Adenine (entries 1 to 227 of 682)

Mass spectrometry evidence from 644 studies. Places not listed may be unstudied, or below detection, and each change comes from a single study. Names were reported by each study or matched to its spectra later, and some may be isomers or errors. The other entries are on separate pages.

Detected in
* feces (Mus musculus) | 44 studies
* feces (Homo sapiens) | 30 studies
* liver (Mus musculus) | 22 studies
* blood serum (Mus musculus) | 19 studies
* blood plasma (Homo sapiens) | 13 studies
* cecal contents (Mus musculus) | 12 studies
* blood serum (Homo sapiens) | 11 studies
* colon contents (Mus musculus) | 10 studies
* heart (Mus musculus) | 9 studies
* rumen fluid (Bos taurus) | 8 studies
* urine (Homo sapiens) | 8 studies
* cultured cells (Staphylococcus aureus) | 8 studies
* blood (Homo sapiens) | 7 studies
* cecal contents (Gallus gallus) | 6 studies
* saliva (Homo sapiens) | 6 studies
* brain (Mus musculus) | 6 studies
* blood plasma (Mus musculus) | 6 studies
* cultured cells (Escherichia coli) | 5 studies
* blood serum (Rattus norvegicus) | 5 studies
* head (Drosophila melanogaster) | 4 studies
* HepG2 cells (Homo sapiens) | 4 studies
* intestinal contents (Mus musculus) | 4 studies
* bone marrow-derived macrophages (Mus musculus) | 4 studies
* kidney (Mus musculus) | 4 studies
* cultured cells (Saccharomyces cerevisiae) | 4 studies
* blood serum (Sus scrofa) | 4 studies
* feces (Sus scrofa) | 4 studies
* bloodstream form (Trypanosoma brucei) | 4 studies
* leaf (Arabidopsis thaliana) | 3 studies
* feces (Bos taurus) | 3 studies
* red blood cells (Homo sapiens) | 3 studies
* cultured cells (Klebsiella pneumoniae) | 3 studies
* cerebral cortex (Mus musculus) | 3 studies
* colon (Mus musculus) | 3 studies
* gastrocnemius muscle (Mus musculus) | 3 studies
* leaf (Nicotiana tabacum) | 3 studies
* longissimus dorsi muscle (Ovis aries) | 3 studies
* cecal contents (Rattus norvegicus) | 3 studies
* feces (Rattus norvegicus) | 3 studies
* liver (Rattus norvegicus) | 3 studies
* cultured cells (Salmonella enterica) | 3 studies
* cultured cells (Schizosaccharomyces pombe) | 3 studies
* rumen fluid (Bos grunniens) | 2 studies
* blood serum (Bos taurus) | 2 studies
* leaf (Camellia sinensis) | 2 studies
* cultured cells (Candida glabrata) | 2 studies
* rumen fluid (Capra hircus) | 2 studies
* larva (Danio rerio) | 2 studies
* liver (Eleutheronema tetradactylum) | 2 studies
* HEK293 cells (Homo sapiens) | 2 studies
* nasal lavage fluid (Homo sapiens) | 2 studies
* MDA-MB-231 cells (Homo sapiens) | 2 studies
* skin (Homo sapiens) | 2 studies
* A549 cells (Homo sapiens) | 2 studies
* AGS cells (Homo sapiens) | 2 studies
* sputum (Homo sapiens) | 2 studies
* breast milk (Homo sapiens) | 2 studies
* cultured cells (Komagataella phaffii) | 2 studies
* intestinal contents (Larimichthys crocea) | 2 studies
* bone marrow-derived dendritic cells (Mus musculus) | 2 studies
* RAW264.7 cells (Mus musculus) | 2 studies
* hippocampus (Mus musculus) | 2 studies
* tumor-associated macrophages (Mus musculus) | 2 studies
* immortalized bone marrow-derived macrophages (Mus musculus) | 2 studies
* quadriceps muscle (Mus musculus) | 2 studies
* embryonic fibroblasts (Mus musculus) | 2 studies
* liver (Oncorhynchus mykiss) | 2 studies
* grain (Oryza sativa) | 2 studies
* rumen fluid (Ovis aries) | 2 studies
* blood plasma (Rattus norvegicus) | 2 studies
* leaf (Solanum lycopersicum) | 2 studies
* leaf (Solanum tuberosum) | 2 studies
* cultured cells (Streptococcus pneumoniae) | 2 studies
* leaf (Vitis vinifera) | 2 studies
* cultured cells (Acidithiobacillus ferrooxidans) | 1 study
* cultured cells (Acinetobacter baumannii) | 1 study
* mycelium (Acrophialophora levis) | 1 study
* coral fragment (Acropora digitifera) | 1 study
* intestinal contents (Acrossocheilus fasciatus) | 1 study
* salivary gland (Aedes aegypti) | 1 study
* cultured cells (Aeromonas veronii) | 1 study
* skin (Ahaetulla prasina) | 1 study
* cultured cells (Alexandrium pacificum) | 1 study
* leaf (Amaranthus caudatus) | 1 study
* seed (Amaranthus caudatus) | 1 study
* leaf (Amaranthus cruentus) | 1 study
* seed (Amaranthus cruentus) | 1 study
* leaf (Amaranthus hypochondriacus) | 1 study
* seed (Amaranthus hypochondriacus) | 1 study
* larva (Anisakis simplex) | 1 study
* embryo (Anopheles gambiae) | 1 study
* abdomen (Apis mellifera) | 1 study
* hindgut (Apis mellifera) | 1 study
* liver (Aquarana catesbeiana) | 1 study
* whole plant (Arabidopsis thaliana) | 1 study
* leaf (Arabidopsis thaliana with Pseudomonas syringae) | 1 study
* root (Arabidopsis thaliana) | 1 study
* shoot (Arabidopsis thaliana) | 1 study
* cell suspension culture (Arabidopsis thaliana) | 1 study
* leaf (Arachis hypogaea) | 1 study
* root (Arachis hypogaea) | 1 study
* leaf (Arrhenatherum elatius) | 1 study
* fine root (Arrhenatherum elatius) | 1 study
* fruiting body (Auricularia heimuer) | 1 study
* cultured cells (Auxenochlorella pyrenoidosa) | 1 study
* coelomic fluid (Azumapecten farreri) | 1 study
* cultured cells (Bacillus siamensis) | 1 study
* taproot (Beta vulgaris) | 1 study
* midgut (Bombyx mori) | 1 study
* whole organism (Bombyx mori) | 1 study
* Malpighian tubules (Bombyx mori) | 1 study
* milk (Bos grunniens) | 1 study
* liver (Bos taurus) | 1 study
* rumen epithelium (Bos taurus) | 1 study
* rectal contents (Bos taurus) | 1 study
* milk (Bos taurus) | 1 study
* mammary epithelial cells (Bos taurus) | 1 study
* leaf (Bougainvillea spectabilis) | 1 study
* mesophyll cells (Brassica napus) | 1 study
* guard cells (Brassica napus) | 1 study
* leaf (Bromus erectus) | 1 study
* fine root (Bromus erectus) | 1 study
* tea infusion (Camellia sinensis) | 1 study
* cultured cells (Candida albicans) | 1 study
* cultured cells (Candidatus Fonsibacter ubiquis) | 1 study
* cerebrospinal fluid (Canis lupus familiaris) | 1 study
* inflorescence (Cannabis sativa) | 1 study
* testis (Capra hircus) | 1 study
* rectal contents (Capra hircus) | 1 study
* milk (Capra hircus) | 1 study
* feces (Capra hircus) | 1 study
* pericarp (Capsicum annuum) | 1 study
* seed (Capsicum annuum) | 1 study
* placenta (Capsicum annuum) | 1 study
* calyx (Capsicum annuum) | 1 study
* fruit stalk (Capsicum annuum) | 1 study
* antler tip mesenchyme (Cervus nippon) | 1 study
* cultured cells (Chaetoceros affinis) | 1 study
* seed (Chenopodium album) | 1 study
* seed (Chenopodium formosanum) | 1 study
* seed (Chenopodium quinoa) | 1 study
* leaf (Chimonobambusa quadrangularis) | 1 study
* cultured cells (Chlamydomonas reinhardtii) | 1 study
* cultured cells (Chlorella) | 1 study
* cultured cells (Chlorella sp.) | 1 study
* cultured cells (Chromochloris zofingiensis) | 1 study
* plant-based burger (Cicer arietinum with Beta vulgaris with Daucus carota with Allium cepa with Allium sativum with Avena sativa with Manihot esculenta) | 1 study
* cultured cells (Comamonas testosteroni) | 1 study
* cultured cells (Coscinodiscus granii) | 1 study
* cultured cells (Coscinodiscus granii with Lagenisma coscinodisci) | 1 study
* cultured cells (Coscinodiscus radiatus) | 1 study
* cultured cells (Coscinodiscus radiatus with Marinobacter sp. CS1) | 1 study
* cultured cells (Coscinodiscus radiatus with Mameliella sp. CS4) | 1 study
* leaf (Cucumis sativus) | 1 study
* root (Cucurbita pepo) | 1 study
* hindgut (Cyprinus carpio) | 1 study
* hindgut (Cyprinus carpio with Aeromonas hydrophila) | 1 study
* intestinal contents (Cyprinus carpio) | 1 study
* xylem (Dalbergia odorifera) | 1 study
* intestine (Danio rerio) | 1 study
* tuber (Dioscorea polystachya) | 1 study
* carcass (Drosophila melanogaster) | 1 study
* whole body (Drosophila melanogaster) | 1 study
* hemolymph (Drosophila melanogaster) | 1 study
* muscle (Drosophila melanogaster) | 1 study
* brain (Eleutheronema tetradactylum) | 1 study
* epidermis (Epinephelus fuscoguttatus x Epinephelus lanceolatus) | 1 study
* floral nectar (Eriobotrya japonica) | 1 study
* honey (Eriobotrya japonica) | 1 study
* cultured cells (Euglena gracilis) | 1 study
* feces (Felis catus) | 1 study
* leaf (Festuca rubra) | 1 study
* fine root (Festuca rubra) | 1 study
* root (Fragaria x ananassa) | 1 study
* fruit (Fragaria x ananassa) | 1 study
* mycelium (Fusarium oxysporum) | 1 study
* leaf (Galium mollugo) | 1 study
* fine root (Galium mollugo) | 1 study
* lung (Gallus gallus) | 1 study
* lung (Gallus gallus with Avian orthoavulavirus 1) | 1 study
* ileal contents (Gallus gallus) | 1 study
* intestinal contents (Gallus gallus) | 1 study
* seminal plasma (Gallus gallus) | 1 study
* cecum (Gallus gallus) | 1 study
* liver (Gallus gallus) | 1 study
* tuber (Gastrodia elata with Heyndrickxia coagulans) | 1 study
* cultured cells (Gephyrocapsa oceanica) | 1 study
* leaf (Geranium pratense) | 1 study
* fine root (Geranium pratense) | 1 study
* trophozoites (Giardia duodenalis) | 1 study
* trophozoites (Giardia duodenalis with Giardia lamblia virus) | 1 study
* leaf (Ginkgo biloba) | 1 study
* fermented soybean (Glycine max) | 1 study
* seed (Glycine max) | 1 study
* tempeh (Glycine max with Rhizopus sp.) | 1 study
* cultured cells (Hannaella zeae) | 1 study
* cultured cells (Heterosigma akashiwo) | 1 study
* erythroblasts (Homo sapiens) | 1 study
* liver (Homo sapiens) | 1 study
* HONE-1 cells (Homo sapiens) | 1 study
* HL-60 cells (Homo sapiens) | 1 study
* T47D cells (Homo sapiens) | 1 study
* MT-4 cells (Homo sapiens) | 1 study
* myometrium (Homo sapiens) | 1 study
* HAP1 cells (Homo sapiens) | 1 study
* carotid atherosclerotic plaque (Homo sapiens) | 1 study
* NCI-H2452 cells (Homo sapiens) | 1 study
* vaginal secretion (Homo sapiens) | 1 study
* vagina (Homo sapiens) | 1 study
* HCT116 cells (Homo sapiens) | 1 study
* Huh7 cells (Homo sapiens) | 1 study
* H1792 cells (Homo sapiens) | 1 study
* colostrum (Homo sapiens) | 1 study
* HK-2 cells (Homo sapiens) | 1 study
* dried blood spot (Homo sapiens) | 1 study
* colon (Homo sapiens) | 1 study
* THLE-2 cells (Homo sapiens) | 1 study
* left atrial appendage (Homo sapiens) | 1 study
* synovial fluid (Homo sapiens) | 1 study
* thrombus (Homo sapiens) | 1 study
* skin fibroblasts (Homo sapiens) | 1 study
* A549 cells (Homo sapiens with Alphainfluenzavirus influenzae) | 1 study
* biliary organoids (Homo sapiens) | 1 study
* SH-SY5Y cells (Homo sapiens) | 1 study
* gastric cancer cell lines (Homo sapiens) | 1 study
* AGS cells (Homo sapiens with Helicobacter pylori) | 1 study
* AGS cells (Homo sapiens with Helicobacter pylori with Latilactobacillus sakei) | 1 study